== Atovaquone versus DMSO in Plasmodium falciparum trophozoites: negative-mode HILIC metabolomics ==

Trophozoite-stage P. falciparum 3D7 parasites were magnetically enriched from cultured human red blood cells and exposed to atovaquone at ten times its IC50 or to DMSO alone for 2.5 hours. Atovaquone inhibits the cytochrome bc1 complex of the parasite mitochondrial electron transport chain. In blood-stage parasites the chain's essential job is regenerating ubiquinone for dihydroorotate dehydrogenase (DHODH), a step in de novo pyrimidine synthesis, which the parasite cannot bypass by salvage. Samples are infected red cells, so host-cell metabolites are present alongside the parasite's.

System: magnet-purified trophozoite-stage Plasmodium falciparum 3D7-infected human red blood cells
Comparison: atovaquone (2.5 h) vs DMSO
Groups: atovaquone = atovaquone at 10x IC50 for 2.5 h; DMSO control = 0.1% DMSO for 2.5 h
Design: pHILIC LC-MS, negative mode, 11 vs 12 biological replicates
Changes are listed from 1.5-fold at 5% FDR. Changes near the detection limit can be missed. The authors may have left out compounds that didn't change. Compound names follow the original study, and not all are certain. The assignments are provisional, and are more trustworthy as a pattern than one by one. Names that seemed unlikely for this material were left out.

Of 10 compounds tested, 1 was higher and 3 lower in “atovaquone” than in “DMSO control”.

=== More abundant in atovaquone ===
Metabolite,Fold,q
Dihydroorotic acid,14×,9e-15

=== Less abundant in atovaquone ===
Compound,Fold,q
Citric acid,2.9×,6e-10
UDP,2×,3e-05
UTP,1.6×,4e-05

Dihydroorotate, the substrate of DHODH, accumulates strongly, while the downstream pyrimidine nucleotides UDP and UTP fall, the pattern expected when the DHODH step is blocked. Citrate, a TCA cycle intermediate, is also lower. The replicates are repeated incubations from a small number of independent experiments, not independent biological samples.